Title: Annotated phenolic metabolites in dried leaves of Chresta pycnocephala

Dried leaves of Chresta pycnocephala (Asteraceae, tribe Vernonieae) were extracted with 80% ethanol and defatted with hexane. The extract was then profiled by high-resolution LC-MS. The extract belongs to a library screened for compounds that block dihydroorotate dehydrogenase of the Leishmania major parasite. Names were assigned by comparison with in-house standards and an Asteraceae metabolite database.

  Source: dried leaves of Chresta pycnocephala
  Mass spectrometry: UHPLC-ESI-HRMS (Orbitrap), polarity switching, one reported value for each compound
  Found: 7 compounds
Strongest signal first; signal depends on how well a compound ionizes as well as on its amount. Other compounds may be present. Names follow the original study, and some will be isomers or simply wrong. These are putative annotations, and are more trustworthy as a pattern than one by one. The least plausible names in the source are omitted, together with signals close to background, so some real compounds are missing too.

  Genkwanin
  Hispidulin
  Rhamnocitrin
  Vicenin 2
  Quercitrin
  Astragalin
  Apigenin 7-glucoside

Genkwanin, a 7-O-methylated apigenin, is by far the most intense annotated compound. It is followed by hispidulin and rhamnocitrin. Glycosides such as vicenin-2 (an apigenin di-C-glucoside), quercitrin and astragalin were also annotated.